== Squalene ==

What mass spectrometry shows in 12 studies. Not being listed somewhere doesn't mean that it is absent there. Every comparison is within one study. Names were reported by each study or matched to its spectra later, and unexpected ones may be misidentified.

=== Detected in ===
* conidia (Aspergillus nidulans)	1 study
* cultured cells (Candida glabrata)	1 study
* nasal cavity (Homo sapiens)	1 study
* blood serum (Homo sapiens)	1 study
* feces (Homo sapiens)	1 study
* skeletal muscle (Homo sapiens)	1 study
* sebum (Homo sapiens)	1 study
* leaf (Nicotiana tabacum)	1 study
* seed (Oryza sativa)	1 study
* crown root peel (Piper methysticum)	1 study
* crown root without peel (Piper methysticum)	1 study
* crown root (Piper methysticum)	1 study
* lateral root (Piper methysticum)	1 study
* stem peel (Piper methysticum)	1 study
* stem without peel (Piper methysticum)	1 study
* stem (Piper methysticum)	1 study
* phloem (Populus tremula)	1 study
* cambium (Populus tremula)	1 study
* expanding xylem (Populus tremula)	1 study
* mature xylem (Populus tremula)	1 study
* liver (Rattus norvegicus)	1 study

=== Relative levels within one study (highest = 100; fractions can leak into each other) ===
* Populus tremula: phloem 100, mature xylem 30, cambium 29, expanding xylem 20